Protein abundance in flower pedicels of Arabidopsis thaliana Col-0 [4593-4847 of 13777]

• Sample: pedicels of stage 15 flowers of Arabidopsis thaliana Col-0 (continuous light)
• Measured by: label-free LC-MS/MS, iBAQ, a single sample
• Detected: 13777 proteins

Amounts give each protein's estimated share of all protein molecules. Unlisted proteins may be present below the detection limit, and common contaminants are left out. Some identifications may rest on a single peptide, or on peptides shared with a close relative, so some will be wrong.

| symbol | name | abundance (ppm) |
| --- | --- | --- |
| CUL3A | Cullin-3A | 17 |
| HIR1 | Hypersensitive-induced response protein 1 | 17 |
| At4g31460 | Large ribosomal subunit protein bL28m | 17 |
| RABE1D | Ras-related protein RABE1d | 17 |
| At4g37330 | Cytochrome P450 like protein | 17 |
| AMC1 | Metacaspase-1 | 17 |
| UXS5 | UDP-glucuronic acid decarboxylase 5 | 17 |
| ECA2 | Calcium-transporting ATPase 2, endoplasmic reticulum-type | 17 |
| AERO2 | Endoplasmic reticulum oxidoreductin-2 | 17 |
| CHR11 | ISWI chromatin-remodeling complex ATPase CHR11 | 17 |
| CPK32 | Calcium-dependent protein kinase 32 | 17 |
| ARAC3 | Rac-like GTP-binding protein ARAC3 | 17 |
| CB5LP | Cytochrome B5-like protein | 17 |
| RMD5 | Protein RMD5 homolog | 17 |
| AT4G16330 |  | 17 |
| APY1 | Apyrase 1 | 17 |
| PPR336 | Small ribosomal subunit protein mS86 (rPPR1) | 17 |
| At3g05950 | Germin-like protein subfamily 1 member 7 | 17 |
| PUMPKIN | Uridylate kinase PUMPKIN, chloroplastic | 17 |
| RPI4 | Probable ribose-5-phosphate isomerase 4, chloroplastic | 17 |
| ABCG18 | ABC transporter G family member 18 | 17 |
| At5g02590 | Tetratricopeptide repeat (TPR)-like superfamily protein | 17 |
| SBT2.2 | Subtilisin-like protease SBT2.2 | 17 |
| MES17 | Methylesterase 17 | 17 |
| PMAT1 | Phenolic glucoside malonyltransferase 1 | 17 |
| VPS35A | Vacuolar protein sorting-associated protein 35A | 17 |
| TGD3 | Protein TRIGALACTOSYLDIACYLGLYCEROL 3, chloroplastic | 17 |
| At1g14890 | Plant invertase/pectin methylesterase inhibitor superfamily protein | 17 |
| At4g37920 | Uncharacterized protein At4g37920 | 17 |
| At3g15610 | Serine-threonine kinase receptor-associated protein | 17 |
| BUB3.1 | Mitotic checkpoint protein BUB3.1 | 17 |
| FCLY | Farnesylcysteine lyase | 17 |
| ABC1 | Protein ABC transporter 1, mitochondrial | 17 |
| ARL8B | ADP-ribosylation factor-like protein 8b | 17 |
| RH50 | DEAD-box ATP-dependent RNA helicase 50 | 17 |
| At4g00750 | Probable methyltransferase PMT15 | 17 |
| At3g48460 | GDSL esterase/lipase At3g48460 | 17 |
| At4g01290 | Uncharacterized protein At4g01290 | 17 |
| At4g28480 | DNAJ heat shock family protein | 17 |
| AL1 | PHD finger protein ALFIN-LIKE 1 | 17 |
| KIN13A | Kinesin-like protein KIN-13A | 17 |
| PNM1 | Small ribosomal subunit protein mL104 (rPPR9) | 17 |
| At2g01755 | DUF7734 domain-containing protein | 17 |
| SCPL51 | Serine carboxypeptidase-like 51 | 17 |
| RFS2 | Probable galactinol--sucrose galactosyltransferase 2 | 17 |
| At5g54855 | AT1g27100/T7N9_16 | 17 |
| At4g10050 | Protein phosphatase methylesterase 1 | 17 |
| COQ3 | Ubiquinone biosynthesis O-methyltransferase, mitochondrial | 17 |
| DIR7 | Dirigent protein 7 | 17 |
| At3g55020 | Ypt/Rab-GAP domain of gyp1p superfamily protein | 17 |
| At1g31830 | Probable polyamine transporter At1g31830 | 17 |
| At5g49210 | AT5g49210/K21P3_8 | 17 |
| XYN3 | Endo-1,4-beta-xylanase 3 | 17 |
| At1g07990 | Uncharacterized protein At1g07990 | 17 |
| At5g42720 | Beta-1,3-glucanase-like protein | 16 |
| ACA10 | Calcium-transporting ATPase 10, plasma membrane-type | 16 |
| At5g19630 | Alpha/beta-Hydrolases superfamily protein | 16 |
| At5g14350 | Pentatricopeptide repeat (PPR) superfamily protein | 16 |
| At2g35830 | AT2G35830 protein | 16 |
| AT4G14000 |  | 16 |
| PFD5 | Prefoldin subunit 5 | 16 |
| At5g53860 | Uncharacterized protein At5g53860 | 16 |
| At3g19810 | Large ribosomal RNA subunit accumulation protein YCED homolog 1, chloroplastic | 16 |
| AAP1 | Amino acid permease 1 | 16 |
| At1g16520 | (thale cress) hypothetical protein | 16 |
| TIF4A-3 | Eukaryotic initiation factor 4A-3 | 16 |
| ECT4 | YTH domain-containing protein ECT4 | 16 |
| NSN1 | Guanine nucleotide-binding protein-like NSN1 | 16 |
| At1g68185 | Ubiquitin-like superfamily protein | 16 |
| DGK5 | Diacylglycerol kinase 5 | 16 |
| IPP2 | Isopentenyl-diphosphate Delta-isomerase II, chloroplastic | 16 |
| MSL1 | Mechanosensitive ion channel protein 1, mitochondrial | 16 |
| ENT1 | Equilibrative nucleotide transporter 1 | 16 |
| PMI1 | Protein PLASTID MOVEMENT IMPAIRED 1 | 16 |
| At4g20330 | Transcription initiation factor IIE subunit beta | 16 |
| At1g71780 | WD repeat protein | 16 |
| At5g44730 | (thale cress) hypothetical protein | 16 |
| AT5G57860 |  | 16 |
| At3g12030 | Calcium load-activated calcium channel | 16 |
| At3g13410 | 2-C-methyl-D-erythritol 4-phosphate cytidylyltransferase | 16 |
| PME46 | Probable pectinesterase/pectinesterase inhibitor 46 | 16 |
| At1g79720 | (thale cress) hypothetical protein | 16 |
| At2g01190 | AT2G01190 protein | 16 |
| UBC28 | Ubiquitin-conjugating enzyme E2 28 | 16 |
| ALN | Allantoinase | 16 |
| DHDPS1 | 4-hydroxy-tetrahydrodipicolinate synthase 1, chloroplastic | 16 |
| SYTF |  | 16 |
| At4g12230 | Maspardin | 16 |
| GLN1-4 | Glutamine synthetase cytosolic isozyme 1-4 | 16 |
| OSCA1.2 | Hyperosmolality-gated Ca2+ permeable channel 1.2 | 16 |
| At4g03120 | U1 small nuclear ribonucleoprotein C | 16 |
| MAG5 | Protein transport protein SEC16A homolog | 16 |
| NUDT20 | Nudix hydrolase 20, chloroplastic | 16 |
| KMS1 | Vacuole membrane protein KMS1 | 16 |
| PKL | CHD3-type chromatin-remodeling factor PICKLE | 16 |
| At1g53645 | Uncharacterized protein At1g53645 | 16 |
| AT4G13680 |  | 16 |
| IPK | Isopentenyl phosphate kinase | 16 |
| FACT | Fatty alcohol:caffeoyl-CoA acyltransferase | 16 |
| At3g51250 | Senescence/dehydration-associated protein At3g51250 | 16 |
| ABCI17 | ABC transporter I family member 17 | 16 |
| UGT76E9 | UDP-glycosyltransferase 76E9 | 16 |
| CUL4 | Cullin-4 | 16 |
| GCP2 | Gamma-tubulin complex component 2 | 16 |
| ZEU1 | Thymidylate kinase | 16 |
| At3g11320 | Probable sugar phosphate/phosphate translocator At3g11320 | 16 |
| GAUT11 | Hexosyltransferase GAUT11 | 16 |
| HOZ | Non-canonical heme oxygenase HOZ, chloroplastic | 16 |
| PBB2 | Proteasome subunit beta type-7-B | 16 |
| MSL10 | Mechanosensitive ion channel protein 10 | 16 |
| ISA1 | Isoamylase 1, chloroplastic | 16 |
| GSTF6 | Glutathione S-transferase F6 | 16 |
| GAUT10 | Probable galacturonosyltransferase 10 | 16 |
| LWD1 | WD repeat-containing protein LWD1 | 16 |
| PDF1A | Peptide deformylase 1A, chloroplastic/mitochondrial | 16 |
| At4g36960 | RRM domain-containing protein | 16 |
| At1g14210 | Uncharacterized protein | 16 |
| At5g45160 | Protein ROOT HAIR DEFECTIVE 3 homolog 2 | 16 |
| LPPG | Lipid phosphate phosphatase gamma | 16 |
| MPK16 | Mitogen-activated protein kinase 16 | 16 |
| At1g05070 | At1g05070/T7A14_6 | 16 |
| At5g28237 | Tryptophan synthase | 16 |
| PME35 | Probable pectinesterase/pectinesterase inhibitor 35 | 16 |
| PRP4 | Proline-rich protein 4 | 16 |
| FKBP20-1 | Peptidyl-prolyl cis-trans isomerase FKBP20-1 | 16 |
| At3g52640/At3g52650 | Nicastrin | 16 |
| FHA2 | FHA domain-containing protein FHA2 | 16 |
| KNAT1 | Homeobox protein knotted-1-like 1 | 16 |
| At1g21480 | Exostosin family protein | 16 |
| LARP1A | La-related protein 1A | 16 |
| PFK7 | ATP-dependent 6-phosphofructokinase 7 | 16 |
| PHOX4 | Protein PHOX4 | 16 |
| At1g29840 | Alpha/beta-Hydrolases superfamily protein | 16 |
| At5g04060 | Probable methyltransferase PMT7 | 16 |
| At4g22300 | Probable carboxylesterase SOBER1-like | 16 |
| At1g43910 | AAA-ATPase At1g43910 | 16 |
| DPMS1 | Dolichol-phosphate mannosyltransferase subunit 1 | 16 |
| PAE8 | Pectin acetylesterase 8 | 16 |
| At3g15590 | Pentatricopeptide repeat-containing protein At3g15590, mitochondrial | 16 |
| KEU | SNARE-interacting protein KEULE | 16 |
| At4g39860 | DUF4057 domain-containing protein | 16 |
| DEK2 | DEK domain-containing chromatin-associated protein 2 | 16 |
| At5g55610 | Isopentenyl-diphosphate delta-isomerase | 16 |
| ERF1-3 | Eukaryotic peptide chain release factor subunit 1-3 | 16 |
| At4g31080 | Lunapark zinc ribbon domain-containing protein | 16 |
| At1g30070 | Calcyclin-binding protein | 16 |
| FTSHI1 | Probable inactive ATP-dependent zinc metalloprotease FTSHI 1, chloroplastic | 16 |
| At5g45020 | AT5g45020/K21C13_21 | 16 |
| SHL | Chromatin remodeling protein SHL | 16 |
| At3g19000 | 2-oxoglutarate (2OG) and Fe(II)-dependent oxygenase superfamily protein | 16 |
| At3g45310 | Thiol protease aleurain-like | 16 |
| MOCS3 | Adenylyltransferase and sulfurtransferase MOCS3 | 16 |
| At5g12260 | Uncharacterized protein | 16 |
| At2g21590 | Probable glucose-1-phosphate adenylyltransferase large subunit, chloroplastic | 16 |
| BCDH BETA1 | 2-oxoisovalerate dehydrogenase subunit beta 1, mitochondrial | 16 |
| FOLB2 | Dihydroneopterin aldolase 2 | 16 |
| At3g62370 | AT3G62370 protein | 16 |
| PRORP1 | Proteinaceous RNase P 1, chloroplastic/mitochondrial | 16 |
| AT5G05480 |  | 16 |
| GRV2 | DnaJ homolog subfamily C GRV2 | 16 |
| At1g71430 | Uncharacterized protein | 16 |
| COG1 | Conserved oligomeric Golgi complex subunit 1 | 16 |
| At3g03590 | DM2 domain-containing protein | 16 |
| At4g08320 | TPR8 | 16 |
| At5g40020 | Thaumatin-like protein | 16 |
| At3g04480 | Diphthine--ammonia ligase | 16 |
| At5g49110 | Fanconi anemia group I-like protein | 16 |
| ESP1 |  | 16 |
| FKBP53 | Peptidyl-prolyl cis-trans isomerase FKBP53 | 16 |
| At2g29320 | Tropinone reductase homolog At2g29320 | 16 |
| At1g50575 | (thale cress) hypothetical protein | 16 |
| At5g50150 | AT5G50150 protein | 16 |
| KEA3 | K(+) efflux antiporter 3, chloroplastic | 16 |
| TMN6 | Transmembrane 9 superfamily member 6 | 16 |
| OMR1 | Threonine dehydratase biosynthetic, chloroplastic | 16 |
| HLP | Large ribosomal subunit protein uL14mz | 16 |
| At1g59710 | Actin cross-linking protein (DUF569) | 16 |
| At1g65560 | Zinc-binding dehydrogenase family protein | 16 |
| EIF4B1 | Eukaryotic translation initiation factor 4B1 | 16 |
| RTNLB6 | Reticulon-like protein B6 | 16 |
| COX6B-3 | Cytochrome c oxidase subunit 6b-3 | 16 |
| NRPB8A | DNA-directed RNA polymerases II and V subunit 8A | 16 |
| At2g20050/At2g20040 | Protein phosphatase 2C and cyclic nucleotide-binding/kinase domain-containing protein | 16 |
| At1g66940 | non-specific serine/threonine protein kinase | 16 |
| At5g36290 | GDT1-like protein 3 | 16 |
| TOM2AH2 | Tetraspanin-18 | 16 |
| At1g14710 | (thale cress) hypothetical protein | 16 |
| UXS6 | UDP-glucuronic acid decarboxylase 6 | 16 |
| At1g02160 | CHCH domain-containing protein | 16 |
| At1g29530 | At1g29530 | 16 |
| NF-YC11 |  | 16 |
| FIM5 | Fimbrin-5 | 16 |
| MUB1 | Membrane-anchored ubiquitin-fold protein 1 | 16 |
| At3g10840 | Alpha/beta-Hydrolases superfamily protein | 16 |
| At1g26750 | Small ribosomal subunit protein mS23 | 16 |
| At2g44525 | NADH dehydrogenase [ubiquinone] 1 alpha subcomplex assembly factor 3 | 16 |
| At4g26650 | HnRNP-like protein | 16 |
| At3g01930 | Major facilitator superfamily protein | 16 |
| At5g38060 | Carboxypeptidase | 15 |
| SQE3 | Squalene epoxidase 3 | 15 |
| At1g18660 | (thale cress) hypothetical protein | 15 |
| OEP24A | Outer envelope pore protein 24A, chloroplastic | 15 |
| At3g30841 | Metalloenzyme domain-containing protein | 15 |
| At4g27120 | DDRGK domain-containing protein 1 | 15 |
| MNS2 | Mannosyl-oligosaccharide 1,2-alpha-mannosidase MNS2 | 15 |
| At1g63010 | SPX domain-containing membrane protein At1g63010 | 15 |
| AT2G17930 |  | 15 |
| VPS52 | Vacuolar protein sorting-associated protein 52 A | 15 |
| LIP1 | Lipoyl synthase, mitochondrial | 15 |
| At5g58950 | At5g58950 | 15 |
| At5g06830 | CDK5RAP3 protein homolog | 15 |
| CYTB5-C | Cytochrome B5 isoform C | 15 |
| PSD | Exportin-T | 15 |
| At4g39320 | AT4g39320/T22F8_220 | 15 |
| TAAC | Thylakoid ADP,ATP carrier protein, chloroplastic | 15 |
| At1g04350 | 1-aminocyclopropane-1-carboxylate oxidase homolog 6 | 15 |
| CRR42 | Protein CHLORORESPIRATORY REDUCTION 42, chloroplastic | 15 |
| AT5G06260 |  | 15 |
| SRF6 | Protein STRUBBELIG-RECEPTOR FAMILY 6 | 15 |
| CBL3 | Calcineurin B-like protein 3 | 15 |
| TRM112B | Multifunctional methyltransferase subunit TRM112 homolog B | 15 |
| PGPS1 | CDP-diacylglycerol--glycerol-3-phosphate 3-phosphatidyltransferase 1, chloroplastic/mitochondrial | 15 |
| RPP8 | Disease resistance protein RPP8 | 15 |
| At3g48380 | Probable Ufm1-specific protease | 15 |
| GCL1 | LanC-like protein GCL1 | 15 |
| At3g45050 | At3g45050 | 15 |
| At1g22850 | (thale cress) hypothetical protein | 15 |
| At1g73620 | Pathogenesis-related thaumatin superfamily protein | 15 |
| At5g16940 | Carbon-sulfur lyase | 15 |
| At1g15860 | Defective in cullin neddylation protein | 15 |
| CAD7 | Cinnamyl alcohol dehydrogenase 7 | 15 |
| At2g40980 | At2g40980 | 15 |
| TPR1 | Topless-related protein 1 | 15 |
| At5g56900 | Zinc finger CCCH domain-containing protein 64 | 15 |
| FUC1 | Alpha-L-fucosidase 1 | 15 |
| At1g11880 | GPI mannosyltransferase 2 | 15 |
| RABA5C | Ras-related protein RABA5c | 15 |
| At2g38580 | Mitochondrial ATP synthase D chain-related protein | 15 |
| At4g12600 | Ribosomal protein L7Ae/L30e/S12e/Gadd45 family protein | 15 |
| At3g13800 | At3g13800 | 15 |
| AT5G47860 |  | 15 |
| ADT2 | Arogenate dehydratase/prephenate dehydratase 2, chloroplastic | 15 |
| UBP24 | Ubiquitin carboxyl-terminal hydrolase 24 | 15 |
| AN | C-terminal binding protein AN | 15 |
| At2g01870 | At2g01870 | 15 |
| At4g10000 | Thioredoxin family protein | 15 |
| At1g07830 | Large ribosomal subunit protein uL29m | 15 |
| At1g30540 | N-acetyl-D-glucosamine kinase | 15 |
| VPS39 | Vacuolar sorting protein 39 | 15 |
| AT3G62650 |  | 15 |
| At3g23530 | AT3g23510/MEE5_5 | 15 |
| UGT71D1 | UDP-glycosyltransferase 71D1 | 15 |
| UGT75B1 | UDP-glycosyltransferase 75B1 | 15 |
| AT1G65540 |  | 15 |
| At3g58600 | Adaptin ear-binding coat-associated protein 1 NECAP-1 | 15 |